Title: Small molecules in infusions of fully machine-fixed Gougunao green tea (Camellia sinensis), positive-ion LC-MS

Gougunao green tea is processed with two rounds of fixation, a heating step that stops enzymatic oxidation, each followed by rolling. Here both fixation stages were carried out by machine. Infusions of the finished tea were freeze-dried, re-extracted in methanol–acetonitrile and analysed by reverse-phase LC-MS in positive-ion mode.

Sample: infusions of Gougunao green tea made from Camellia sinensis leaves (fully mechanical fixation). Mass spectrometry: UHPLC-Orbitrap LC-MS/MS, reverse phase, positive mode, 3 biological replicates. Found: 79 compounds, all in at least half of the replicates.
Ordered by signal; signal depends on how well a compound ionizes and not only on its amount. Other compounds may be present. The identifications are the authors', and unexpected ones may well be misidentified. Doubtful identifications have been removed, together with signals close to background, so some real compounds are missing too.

- Caffeine
- Theobromine
- Epicatechin
- Leucine
- Epicatechin gallate
- Tyrosine
- Isoleucine
- Isovitexin
- 5'-Methylthioadenosine
- Adenosine
- Glutamic acid
- Proline
- Kaempferol 3-O-rutinoside
- Glutamine
- Isoschaftoside
- Rutin
- Catechin gallate
- Epiafzelechin 3-gallate
- Threonine
- Pantothenic acid
- Choline
- Glycerophosphocholine
- Nicotinamide
- Ile-Thr
- Betaine
- LPC 18:3
- Camellikaempferoside A
- LPC 18:2
- Epigallocatechin gallate
- Isoorientin
- Adenine
- LPC 16:0
- Lysine
- AMP
- Camelliquercetiside C
- 3-O-Galloylshikimic acid
- Aspartic acid
- Valine
- Cytidine
- Leu-Gly
- LPE 18:3
- Ile-Pro
- Arginine
- Loliolide
- UMP
- LPE 16:0
- Histidine
- Tiliroside
- Quercetin 3-O-[2''-O-(6'''-O-p-coumaroyl)glucosyl]rhamnoside
- Leu-Ala
- LPC 18:1
- Leu-Pro
- Ile-Ser
- 4-Hydroxycinnamic acid
- Leu-Val
- Ile-Ala
- Ile-Tyr
- Leu-Phe
- S-Methylmethionine
- Serine
- Leu-Gln
- Methionine
- Leu-Leu
- Kaempferol-3-O-(6'''-trans-p-coumaroyl-2''-glucosyl)rhamnoside
- Cryptochlorogenic acid
- Vomifoliol
- GABA
- LPE 18:1
- Ile-Ile
- Phosphate
- Ile-Val
- Teadenol A
- Ile-Phe
- Jasmonic acid
- Epitheaflagallin
- PC 16:0_18:2
- Indole-3-acetic acid
- Asparagine
- Nicotinic acid

Caffeine dominates the signal, followed by theobromine, the purine alkaloids typical of tea. Flavan-3-ols such as epicatechin and epicatechin gallate appear with free amino acids including leucine, tyrosine and glutamic acid, and with flavonol and flavone glycosides. Positive-mode intensities reflect ionization efficiency as well as abundance, which favours easily protonated compounds like caffeine. The three replicates are separate processing runs from one homogeneous batch of fresh leaves, so they do not capture variation between leaf batches.